**Metabolite differences between ISC1 and Core Group Leishmania donovani promastigotes**

ISC1 is an emerging, genetically distinct Leishmania donovani population in the Indian subcontinent, causing an increasing number of visceral leishmaniasis cases. Here it is compared with the Core Group, the population that drove the recent visceral leishmaniasis outbreak. Clones from clinical isolates of each group were grown side by side as promastigotes under synchronized passaging. The parasites were extracted in stationary phase for untargeted LC-MS.

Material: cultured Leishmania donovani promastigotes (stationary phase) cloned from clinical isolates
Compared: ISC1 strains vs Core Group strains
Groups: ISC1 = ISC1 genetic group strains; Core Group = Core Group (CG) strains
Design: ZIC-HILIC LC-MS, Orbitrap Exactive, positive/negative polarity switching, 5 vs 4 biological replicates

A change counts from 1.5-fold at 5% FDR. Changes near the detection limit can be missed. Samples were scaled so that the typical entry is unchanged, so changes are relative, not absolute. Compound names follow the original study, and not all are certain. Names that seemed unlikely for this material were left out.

Of 77 compounds compared, 7 were higher and 4 lower in “ISC1” than in “Core Group”.

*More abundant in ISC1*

| metabolite | factor | consistent replicates | q |
| --- | --- | --- | --- |
| LPC 18:2 | 2.4x | 5/5 | 0.004 |
| Phosphoethanolamine | 2.2x | 5/5 | 0.01 |
| LPC 18:1 | 1.9x | 5/5 | 0.01 |
| Glycerophosphoethanolamine | 1.8x | 5/5 | 0.04 |
| Glycerophosphoinositol | 1.7x | 5/5 | 0.02 |
| Maleic acid or Fumaric acid | 1.7x | 5/5 | 0.03 |
| AMP | 1.5x | 5/5 | 0.04 |

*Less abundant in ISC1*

| metabolite | factor | consistent replicates | q |
| --- | --- | --- | --- |
| Argininosuccinic acid | 3.9x | 5/5 | 0.01 |
| Histidine | 3.2x | 5/5 | 0.004 |
| Phenylalanine | 1.8x | 5/5 | 0.04 |
| Cystathionine | 1.7x | 5/5 | 0.01 |

ISC1 parasites carry more lysophosphatidylcholines and phospholipid head-group metabolites, such as phosphoethanolamine, glycerophosphoethanolamine and glycerophosphoinositol, which points to differences in membrane lipid turnover. Argininosuccinate, a urea-cycle intermediate, is lower in ISC1, together with histidine and phenylalanine. Each group is represented by only a few strains kept as cultured promastigotes, so the differences reflect the insect stage and not parasites inside the host.